Metabolites in the hippocampus of aged mice after sham surgery

These are the hippocampi of aged mice that served as sham-operated controls in a laparotomy model of postoperative cognitive dysfunction, a decline in memory and learning after surgery that is linked to neuroinflammation. The tissue was freeze-dried, ground and extracted with cold methanol, acetonitrile and water. Small molecules were then surveyed by untargeted reverse-phase liquid chromatography–mass spectrometry in both positive and negative ionization modes.

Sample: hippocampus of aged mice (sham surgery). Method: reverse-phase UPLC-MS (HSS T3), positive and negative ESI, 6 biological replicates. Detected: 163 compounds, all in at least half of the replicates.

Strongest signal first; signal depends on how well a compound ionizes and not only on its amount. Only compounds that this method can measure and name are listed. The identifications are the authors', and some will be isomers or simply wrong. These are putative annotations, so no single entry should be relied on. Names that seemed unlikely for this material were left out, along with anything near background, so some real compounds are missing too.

Creatine; N-Acetylaspartic acid; Glutamic acid; Citric acid; Adenosine; Leucine; Glutamine; Malic acid; Taurine; GABA.
Phenylalanine; Succinic acid; ADP; Carnitine; IMP; Tyrosine; Choline; Aspartic acid; Inosine; Phosphate.
CAR 2:0; PC 16:0_18:2; Tryptophan; Methionine; Pantothenic acid; CAR 16:0; Uridine; Phosphocholine; Spermidine; Glycerophosphocholine.
CAR 18:1; Fumaric acid; PC 16:0_18:1; Hypoxanthine; LPC 16:0; NAD+; Xanthine; Creatinine; Proline; LPE 18:1.
myo-Inositol 1-phosphate; Arginine; CAR 3:0; PC 18:1_18:2; LPC 22:6; Valine; CAR 16:1; CAR 4:0; LPC 20:4; Glycerophosphoethanolamine.
Spermine; N-Acetylglutamic acid; Sphingosine; Guanosine; Cholesterol; 3-Hydroxyisovalerylcarnitine; Ribose 5-phosphate; Cytidine; 2-Hydroxy-3-methylbutyric acid; Lysine.
Aconitic acid; ADP-ribose; LPE 16:0; gamma-Glu-Glu; UDP-N-acetylglucosamine; Desmosterol: detected in 5 of 6; LPC 16:1; Serotonin; N-Acetylneuraminic acid; CAR 12:0.
5'-Methylthioadenosine; LPE P-18:1; MG 16:0; PC 18:0_18:2; Phosphoserine; UMP; Acetylcholine; Phosphoethanolamine; Glycerol 3-phosphate; GMP.
Homocarnosine; Inositol; GDP; Serine; 3-Hydroxybutyric acid; PC 16:0_20:4; S-Adenosylmethionine; 3-Phosphoglyceric acid: detected in 5 of 6; 2-Hydroxyisocaproic acid; 4-Guanidinobutanoic acid.
1-Methyladenosine; N6,N6,N6-Trimethyllysine; CAR 18:2; LPE P-18:0; CDP-ethanolamine; Carnosine; UDP-N-acetylgalactosamine; Glutathione disulfide; UDP; Methionine sulfoxide.
Val-Ile; PE P-16:0/22:6; Histidine; CMP; LPS 18:1; FAD; UDP-glucose; PC 14:0_18:1; MG 18:1; S-Adenosylhomocysteine.
Docosahexaenoic acid; PE 18:0_20:4; Sphinganine; Uric acid; AMP; Citrulline; N-Acetylhistidine; LPC 14:0; Ile-Leu; Phe-Leu.
Pyridoxal 5'-phosphate; Ala-Leu; Argininosuccinic acid; Corticosterone; PC O-16:0/18:1; Phosphoenolpyruvic acid; Pyridoxal; PC P-18:0/18:1; PC 16:0_22:6; Ophthalmic acid.
NADH; Ala-Glu; Phe-Val; PE 16:0_22:6; Hydroxyindoleacetic acid; PC O-18:1_20:4; Indolelactic acid; FMN; Arachidonic acid; LPI 16:0.
LPI 18:1; LPC 18:2; 4-Hydroxyphenylpyruvic acid; SM 34:2;O2; Fructose 1,6-bisphosphate; PE 18:0_22:6; Thymidine; PE 16:0_20:4; Phe-Ala; PE P-18:1/22:6.
Ser-Phe; LPE 18:2; Kynurenine; SM 18:1;O2/18:1; PE 18:1_22:6; NADP+; S-Lactoylglutathione; Riboflavin; PE 18:1_18:1; Indole-3-acetic acid.
PE P-16:0/20:4; PE P-18:0/20:4; PC 14:0_16:0.

N-acetylaspartic acid, a marker of neurons, ranks near the top alongside creatine, glutamic acid, GABA and taurine, which is the signature expected of brain tissue. Energy and purine intermediates such as ADP, IMP, inosine and NAD+ also appear, together with acetylcarnitine and membrane phospholipid fragments. Signal intensity depends on how well each compound ionizes, so ranks are a rough guide to amount.